PE 39:7

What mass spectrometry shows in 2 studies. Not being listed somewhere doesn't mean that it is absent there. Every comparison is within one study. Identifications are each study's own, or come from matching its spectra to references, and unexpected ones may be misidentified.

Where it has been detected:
liver (Mus musculus) — 1 study
ovary (Mytilus edulis) — 1 study
testis (Mytilus edulis) — 1 study